**TG 16:0_38:7**

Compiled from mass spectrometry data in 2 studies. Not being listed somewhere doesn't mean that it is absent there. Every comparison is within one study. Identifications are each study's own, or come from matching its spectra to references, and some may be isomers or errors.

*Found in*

blood serum (Homo sapiens)  1 study
blood plasma (Homo sapiens)  1 study

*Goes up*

6 months after COVID-19 hospitalization vs healthy controls, in EDTA blood plasma of adults: 1.9× (n=28)